TG 18:1_18:1_22:5

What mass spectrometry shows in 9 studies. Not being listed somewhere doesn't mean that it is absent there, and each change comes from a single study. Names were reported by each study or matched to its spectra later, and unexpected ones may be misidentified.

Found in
kidney marrow (Danio rerio); 1 study
blood serum (Homo sapiens); 1 study
skin wound (Mus musculus); 1 study
blood plasma (Mus musculus); 1 study
colon (Mus musculus); 1 study
liver (Mus musculus); 1 study
heart (Mus musculus); 1 study
kidney (Mus musculus); 1 study
liver (Sus scrofa); 1 study

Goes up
methionine-choline deficient diet vs control diet, in liver of mice: 15x (n=6)